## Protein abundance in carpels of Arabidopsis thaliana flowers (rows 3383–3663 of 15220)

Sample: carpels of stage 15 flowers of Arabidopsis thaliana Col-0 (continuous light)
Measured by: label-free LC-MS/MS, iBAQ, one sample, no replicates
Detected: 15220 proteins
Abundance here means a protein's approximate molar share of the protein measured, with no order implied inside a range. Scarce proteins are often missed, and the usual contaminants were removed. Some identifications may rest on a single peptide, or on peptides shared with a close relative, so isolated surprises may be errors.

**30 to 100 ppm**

| Symbol | Protein |
| --- | --- |
| 3AT1 | Coumaroyl-CoA:anthocyanidin 3-O-glucoside-6''-O-coumaroyltransferase 1 |
| ABCG7 | ABC transporter G family member 7 |
| ACBP1 | Acyl-CoA-binding domain-containing protein 1 |
| ACT11 | Actin-11 |
| ACX2 | Acyl-coenzyme A oxidase 2, peroxisomal |
| ADT6 | Arogenate dehydratase/prephenate dehydratase 6, chloroplastic |
| AGD9 | Probable ADP-ribosylation factor GTPase-activating protein AGD9 |
| AGL1 | Agamous-like MADS-box protein AGL1 |
| AGT3 | Alanine--glyoxylate aminotransferase 2 homolog 2, mitochondrial |
| ALDH22A1 | Aldehyde dehydrogenase 22A1 |
| AN | C-terminal binding protein AN |
| AP17 | AP-2 complex subunit sigma |
| At1g01080 | RNA-binding (RRM/RBD/RNP motifs) family protein |
| At1g04040 | At1g04040/F21M11_2 |
| At1g06900 | Nardilysin-like |
| At1g07210 | Small ribosomal subunit protein bS18c |
| At1g07830 | Large ribosomal subunit protein uL29m |
| At1g10510 | Emb2004 |
| At1g11770 | Berberine bridge enzyme-like 2 |
| AT1G15420 |  |
| At1g29840 | Alpha/beta-Hydrolases superfamily protein |
| At1g30350 | Probable pectate lyase 4 |
| At1g33470 | RNA-binding (RRM/RBD/RNP motifs) family protein |
| At1g33810 | Uncharacterized protein |
| At1g34300 | G-type lectin S-receptor-like serine/threonine-protein kinase At1g34300 |
| At1g43560 | Thioredoxin Y2, chloroplastic |
| At1g48200 | At1g48200 |
| At1g49750 | At1g49750 |
| AT1G56050 |  |
| At1g59600 | ZCW7 |
| At1g65295 | Ubiquitin carboxyl-terminal hydrolase |
| At1g72690 | At1g72690 |
| At1g78210 | Uncharacterized protein At1g78210 |
| At2g16860 | Pre-mRNA-splicing factor SYF2 |
| At2g20690 | Riboflavin synthase |
| At2g23820 | 5'-deoxynucleotidase |
| At2g25100 | Ribonuclease H2 subunit A |
| At2g33590 | CRL1 |
| At2g34160 | Uncharacterized protein At2g34160 |
| At2g37400 | Uncharacterized protein |
| At2g38710 | Uncharacterized protein At2g38710 |
| At2g41600 | Mitochondrial glycoprotein family protein |
| At3g01850 | Ribulose-phosphate 3-epimerase |
| At3g02650 | Small ribosomal subunit protein mS80 (rPPR6) |
| At3g04780 | PITH domain-containing protein At3g04780 |
| At3g04830 | ER membrane protein complex subunit 2 |
| At3g04930 | Probable transcription factor At3g04930 |
| At3g05280 | Protein YIP |
| At3g06040 | Ribosomal protein L12/ ATP-dependent Clp protease adaptor protein ClpS family protein |
| At3g07180 | GPI transamidase component PIG-S-like protein |
| At3g07850 | Exopolygalacturonase clone GBGA483 |
| At3g13150 | Pentatricopeptide repeat-containing protein At3g13150 |
| At3g15260 | Probable protein phosphatase 2C 39 |
| At3g15450 | Aluminum induced protein with YGL and LRDR motifs |
| At3g15710 | signal peptidase I |
| At3g17227 | Plant invertase/pectin methylesterase inhibitor superfamily protein |
| At3g17460 | Uncharacterized protein |
| At3g18940 | Uncharacterized protein At3g18940 |
| At3g19120 | AT3g19120/MVI11_3 |
| At3g21540 | Putative WD-repeat protein |
| At3g22290 | Endoplasmic reticulum vesicle transporter protein |
| At3g24510 | Defensin-like protein 259 |
| At3g25400 | dCTP pyrophosphatase 1 |
| At3g27930 | Beta-galactosidase |
| At3g44620 | acid phosphatase |
| At3g51140 | DnaJ (DUF3353) |
| At3g51980 | Nucleotide exchange factor Fes1 domain-containing protein |
| At3g54440 | beta-galactosidase |
| At3g56120 | tRNA (guanine(37)-N(1))-methyltransferase 1 |
| AT3G56750 |  |
| At4g01130 | GDSL esterase/lipase At4g01130 |
| At4g02140 | At4g02140 |
| At4g02530 | Thylakoid lumenal 16.5 kDa protein, chloroplastic |
| AT4G02720 |  |
| At4g03020 | Transducin family protein |
| At4g04940 | Transducin family protein / WD-40 repeat family protein |
| At4g10140 | (thale cress) hypothetical protein |
| At4g12790 | GPN-loop GTPase 3 |
| At4g13350 | Uncharacterized protein AT4g13350 |
| At4g14200 | Uncharacterized protein At4g14200 |
| At4g17560 | Large ribosomal subunit protein bL19cz |
| At4g18905 | Transducin/WD40 repeat-like superfamily protein |
| At4g20460 | Probable UDP-arabinose 4-epimerase 3 |
| At4g26130 | AT4g26130/F20B18_240 |
| At4g26210 | Copia-like retroelement pol polyprotein |
| At4g32285 | Probable clathrin assembly protein At4g32285 |
| At4g33640 | Costars family protein At4g33640 |
| At4g35360 | Pantothenate kinase |
| At4g35905 | Protein preY, mitochondrial |
| At4g36960 | RRM domain-containing protein |
| At4g38040 | AT4G38040 protein |
| At4g38150 | Pentatricopeptide repeat-containing protein At4g38150 |
| At4g38690 | (thale cress) hypothetical protein |
| At5g02890 | HXXXD-type acyl-transferase family protein |
| AT5G08450 |  |
| At5g11340 | Acyl-CoA N-acyltransferases (NAT) superfamily protein |
| At5g15270 | RNA-binding KH domain-containing protein |
| At5g16870 | peptidyl-tRNA hydrolase |
| At5g17010 | D-xylose-proton symporter-like 2 |
| At5g18400 | Anamorsin homolog |
| At5g20660 | Zn-dependent exopeptidases superfamily protein |
| At5g22080 | Chaperone DnaJ-domain superfamily protein |
| At5g25080 | Nuclear nucleic acid-binding protein C1D |
| At5g26692 | Membrane lipoprotein |
| At5g38840 | FHA domain-containing protein |
| At5g41770 | Crooked neck protein, putative / cell cycle protein |
| At5g48605 | Defensin-like protein 220 |
| AT5G51410 |  |
| At5g53180 | Polypyrimidine tract-binding protein homolog 2 |
| At5g56260 | Putative 4-hydroxy-4-methyl-2-oxoglutarate aldolase 3 |
| At5g56900 | Zinc finger CCCH domain-containing protein 64 |
| At5g57370 | U4/U6.U5 small nuclear ribonucleoprotein 27kDa protein domain-containing protein |
| At5g63440 | UPF0235 protein At5g63440 |
| AT5G64420 |  |
| BAG1 | BAG family molecular chaperone regulator 8, chloroplastic |
| BAN | Anthocyanidin reductase |
| BGAL9 | Beta-galactosidase 9 |
| BRIX1-2 | Ribosome biogenesis protein BRX1 homolog 2 |
| BRN1 | RNA-binding protein BRN1 |
| BXL1 | Beta-D-xylosidase 1 |
| BZIP16 | bZIP transcription factor 16 |
| CALS10 | Callose synthase 10 |
| CARK1 | Receptor-like cytoplasmic kinase 1 |
| CASP | Protein CASP |
| CBP20 | Nuclear cap-binding protein subunit 2 |
| CLPP3 | ATP-dependent Clp protease proteolytic subunit 3, chloroplastic |
| CML14 | Probable calcium-binding protein CML14 |
| COG5 | Conserved oligomeric Golgi complex subunit 5 |
| CRRSP48 |  |
| CSI1 | Protein CELLULOSE SYNTHASE INTERACTIVE 1 |
| CSLG3 | Cellulose synthase-like protein G3 |
| CTN | Splicing factor Cactin |
| CUL3A | Cullin-3A |
| CURT1D | Protein CURVATURE THYLAKOID 1D, chloroplastic |
| CYP21-2 | Peptidyl-prolyl cis-trans isomerase CYP21-2 |
| CYTB5-C | Cytochrome B5 isoform C |
| DHAPRD | Glycerol-3-phosphate dehydrogenase [NAD(+)] 1, chloroplastic |
| DMS3 | Protein DEFECTIVE IN MERISTEM SILENCING 3 |
| DRP3A | Dynamin-related protein 3A |
| DRT101 | Phosphoacetylglucosamine mutase |
| DSP4 | Phosphoglucan phosphatase DSP4, chloroplastic |
| ECT1 | YTH domain-containing protein ECT1 |
| ECT3 | YTH domain-containing protein ECT3 |
| EHD1 | EH domain-containing protein 1 |
| EMB2768 | Tyrosine--tRNA ligase, chloroplastic/mitochondrial |
| EULS3 | Ricin B-like lectin EULS3 |
| EXL2 | Protein EXORDIUM-like 2 |
| FEY | Dehydrogenase/reductase SDR family member FEY |
| FHY | Bifunctional riboflavin kinase/FMN phosphatase |
| FKBP17-2 | Peptidyl-prolyl cis-trans isomerase FKBP17-2, chloroplastic |
| FKBP65 | Peptidyl-prolyl cis-trans isomerase FKBP65 |
| FLN1 | Fructokinase-like 1, chloroplastic |
| FLU | Protein FLUORESCENT IN BLUE LIGHT, chloroplastic |
| FPGS1 | Folylpolyglutamate synthase |
| FUC1 | Alpha-L-fucosidase 1 |
| FY | Flowering time control protein FY |
| GAMMACAL2 | Gamma carbonic anhydrase-like 2, mitochondrial |
| GATA25 | GATA transcription factor 25 |
| GAUT8 | Galacturonosyltransferase 8 |
| GDPDL6 | Glycerophosphodiester phosphodiesterase GDPDL6 |
| GGP3 | Gamma-glutamyl peptidase 3 |
| GLCNAC1PUT1 | UDP-N-acetylglucosamine diphosphorylase 1 |
| GLL23 | Inactive GDSL esterase/lipase-like protein 23 |
| GLUTRBP | Glutamyl-tRNA reductase-binding protein, chloroplastic |
| GRXC5 | Glutaredoxin-C5, chloroplastic |
| HAG3 | Elongator complex protein 3 |
| HCF101 | Fe-S cluster assembly factor HCF101, chloroplastic |
| HDA6 | Histone deacetylase 6 |
| HRD3A | ERAD-associated E3 ubiquitin-protein ligase component HRD3A |
| HSP90-3 | Heat shock protein 90-3 |
| HSP90-4 | Heat shock protein 90-4 |
| IQD2 | Protein IQ-DOMAIN 2 |
| IQD28 | Protein IQ-DOMAIN 28 |
| ISA3 | Isoamylase 3, chloroplastic |
| KIN17 | KIN17-like protein |
| KINUA | Kinesin-like protein KIN-UA |
| KMS1 | Vacuole membrane protein KMS1 |
| LAC6 | Laccase-6 |
| LAMP1 | Probable glutamate carboxypeptidase LAMP1 |
| LCB1 | Long chain base biosynthesis protein 1 |
| LCD | L-cysteine desulfhydrase |
| LCR45 | Defensin-like protein 75 |
| LHCA2 | Photosystem I chlorophyll a/b-binding protein 2, chloroplastic |
| LIS | U4/U6 small nuclear ribonucleoprotein PRP4-like protein |
| LPA2 | Protein LPA2 |
| LWD1 | WD repeat-containing protein LWD1 |
| MBD1 | Methyl-CpG-binding domain-containing protein 1 |
| MRS2-11 | Magnesium transporter MRS2-11, chloroplastic |
| MTV1 | Protein MODIFIED TRANSPORT TO THE VACUOLE 1 |
| NDB2 | External alternative NAD(P)H-ubiquinone oxidoreductase B2, mitochondrial |
| NFD3 | Small ribosomal subunit protein uS11m |
| NFD5 | Small ribosomal subunit protein mS77 (rPPR2) |
| NRPB10 | DNA-directed RNA polymerases II, IV and V subunit 10 |
| NUP205 | Nuclear pore complex protein NUP205 |
| NUP50B | Nuclear pore complex protein NUP50B |
| ORP3B | Oxysterol-binding protein-related protein 3B |
| OVA5 | Lysine--tRNA ligase, chloroplastic/mitochondrial |
| OXA1L | Mitochondrial inner membrane protein OXA1-like |
| PAO5 | Probable polyamine oxidase 5 |
| PAP13 | Probable plastid-lipid-associated protein 13, chloroplastic |
| PAT24 | Protein S-acyltransferase 24 |
| PDIL5-3 | Protein disulfide-isomerase 5-3 |
| PDLP2 | Plasmodesmata-located protein 2 |
| PDX11 | Pyridoxal 5'-phosphate synthase subunit PDX1.1 |
| PER29 | Peroxidase 29 |
| PER63 | Peroxidase 63 |
| PEX11C | Peroxisomal membrane protein 11C |
| PIMT1 | Protein-L-isoaspartate O-methyltransferase 1 |
| PLA2-ALPHA | Phospholipase A2-alpha |
| PMAT1 | Phenolic glucoside malonyltransferase 1 |
| PPC4-2 | Probable protein phosphatase 2C 21 |
| PPR336 | Small ribosomal subunit protein mS86 (rPPR1) |
| PRMT12 | Probable protein arginine N-methyltransferase 1.2 |
| PSAG | Photosystem I reaction center subunit V, chloroplastic |
| PTEN2A | Phosphatidylinositol 3,4,5-trisphosphate 3-phosphatase and protein-tyrosine-phosphatase PTEN2A |
| PVA42 | Vesicle-associated protein 4-2 |
| PXG4 | Probable peroxygenase 4 |
| PXN | Peroxisomal nicotinamide adenine dinucleotide carrier |
| PYD2 | Dihydropyrimidinase |
| QQT2 | GPN-loop GTPase QQT2 |
| RD19C | Probable cysteine protease RD19C |
| RDL3 | Probable cysteine protease RDL3 |
| RH37 | DEAD-box ATP-dependent RNA helicase 37 |
| RH51 | DEAD-box ATP-dependent RNA helicase 51 |
| RIBA1 | Bifunctional riboflavin biosynthesis protein RIBA 1, chloroplastic |
| RPA3A | Replication protein A 14 kDa subunit A |
| RPL2-C | Large ribosomal subunit protein uL2my, C-terminal part |
| RPP2D | Large ribosomal subunit protein P2w |
| RPS15C | Small ribosomal subunit protein uS19y |
| RPS15D | Small ribosomal subunit protein uS19x |
| RPS7 | Small ribosomal subunit protein uS7m |
| RRP5 | rRNA biogenesis protein RRP5 |
| RRP6L2 | Protein RRP6-like 2 |
| RS2Z32 | Serine/arginine-rich splicing factor RS2Z32 |
| RSZ22A | Serine/arginine-rich splicing factor RSZ22A |
| RTNLB5 | Reticulon-like protein B5 |
| RTNLB8 | Reticulon-like protein B8 |
| SAC6 | Phosphoinositide phosphatase SAC6 |
| SBE2.1 | 1,4-alpha-glucan-branching enzyme 2-1, chloroplastic/amyloplastic |
| SBP2 | Selenium-binding protein 2 |
| SCAMP4 | Secretory carrier-associated membrane protein 4 |
| SCC3 | Sister-chromatid cohesion protein 3 |
| SDR1 | (+)-neomenthol dehydrogenase |
| SEC23D | Protein transport protein SEC23 D |
| SEC5A | Exocyst complex component SEC5A |
| SEC6 | Exocyst complex component SEC6 |
| SEC61G2 |  |
| SEOA | Protein SIEVE ELEMENT OCCLUSION A |
| SEU | Transcriptional corepressor SEUSS |
| sks17 |  |
| SLP2 | Shewanella-like protein phosphatase 2 |
| SOT18 | Cytosolic sulfotransferase 18 |
| SRP14 | Signal recognition particle 14 kDa protein |
| SSL11 | Protein STRICTOSIDINE SYNTHASE-LIKE 11 |
| SSL3 | Protein STRICTOSIDINE SYNTHASE-LIKE 3 |
| STA1 | Protein STABILIZED1 |
| SWA1 | Protein SLOW WALKER 1 |
| SYNC3 | Asparagine--tRNA ligase, cytoplasmic 3 |
| TAA1 | L-tryptophan--pyruvate aminotransferase 1 |
| TAF9 | Transcription initiation factor TFIID subunit 9 |
| TAP46 | PP2A regulatory subunit TAP46 |
| TBL39 | Protein trichome birefringence-like 39 |
| THA1 | Low-specificity L-threonine aldolase 1 |
| THO6 | THO complex subunit 6 |
| TIM22-2 | Chloroplastic import inner membrane translocase subunit TIM22-2 |
| TOP1A | DNA topoisomerase 1 alpha |
| TPS21 | Alpha-humulene/(-)-(E)-beta-caryophyllene synthase |
| TSB1 | Tryptophan synthase beta chain 1, chloroplastic |
| TUBA1 | Tubulin alpha-1 chain |
| UFD1 |  |
| UGT73B1 | UDP-glycosyltransferase 73B1 |
| UGT90A1 | UDP-glycosyltransferase 90A1 |
| VAMP727 | Vesicle-associated membrane protein 727 |
| VIP1 | Transcription factor VIP1 |
| VPS32.2 | Vacuolar protein sorting-associated protein 32 homolog 2 |
| VTE1 | Tocopherol cyclase, chloroplastic |
| XTH16 | Probable xyloglucan endotransglucosylase/hydrolase protein 16 |
| XXT1 | Xyloglucan 6-xylosyltransferase 1 |
| XXT2 | Xyloglucan 6-xylosyltransferase 2 |
| XXT5 | Probable xyloglucan 6-xylosyltransferase 5 |
| ycf4 | Photosystem I assembly protein Ycf4 |